Title: TG 20:5_34:0

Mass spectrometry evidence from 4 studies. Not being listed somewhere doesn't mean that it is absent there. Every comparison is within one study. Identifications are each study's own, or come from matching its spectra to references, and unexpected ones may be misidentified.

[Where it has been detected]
blood serum (Homo sapiens) | 1 study
blood plasma (Homo sapiens) | 1 study
breast cancer cell lines (Homo sapiens) | 1 study
EO771 cells (Mus musculus) | 1 study

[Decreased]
palmitoleic acid (5 µM, 2 days) vs DMSO — mouse EO771 breast cancer cells — 1.7× (n=3)